## TG 18:1_36:0

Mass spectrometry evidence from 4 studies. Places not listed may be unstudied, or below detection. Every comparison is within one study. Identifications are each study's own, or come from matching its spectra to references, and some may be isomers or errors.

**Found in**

* N/TERT-1 cells (Homo sapiens); 1 study
* blood serum (Homo sapiens); 1 study
* blood plasma (Homo sapiens); 1 study
* EO771 cells (Mus musculus); 1 study

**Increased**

* acute COVID-19 (at hospital admission) vs healthy controls [EDTA blood plasma of adults]: 1.6x (n=28)
* 6 months after COVID-19 hospitalization vs healthy controls [EDTA blood plasma of adults]: 1.7x (n=28)

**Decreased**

* palmitoleic acid (5 µM, 2 days) vs DMSO [mouse EO771 breast cancer cells]: 7.3x (n=3)